== Liver metabolites in suckling piglets (Sus scrofa) at 21 versus 8 days of age ==

Crossbred Duroc × Landrace × Yorkshire piglets suckled their sows without creep feed and received oral saline from days 1 to 7 of age, as controls in a lactoferrin supplementation study. Liver was sampled on day 8 and on day 21, and polar metabolites and fatty acids were profiled by gas chromatography–mass spectrometry after silylation. This comparison follows the liver over the second and third weeks of the suckling period, when piglets grow rapidly on milk alone.

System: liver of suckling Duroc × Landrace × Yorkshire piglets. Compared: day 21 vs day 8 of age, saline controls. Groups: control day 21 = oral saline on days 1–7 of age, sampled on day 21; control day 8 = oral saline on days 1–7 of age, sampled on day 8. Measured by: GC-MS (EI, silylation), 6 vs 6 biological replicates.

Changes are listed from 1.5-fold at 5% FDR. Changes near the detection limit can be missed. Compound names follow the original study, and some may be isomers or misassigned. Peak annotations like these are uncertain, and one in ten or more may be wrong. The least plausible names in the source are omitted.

Of 80 compounds tested, none was higher and 1 lower in “control day 21” than in “control day 8”.

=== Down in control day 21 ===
metabolite	fold	same direction in	q
GABA	2.8×	6/6	0.04

GABA was lower in the liver at day 21 than at day 8. Different piglets were sampled at each age, so the difference is between animals of two ages rather than within the same animals over time.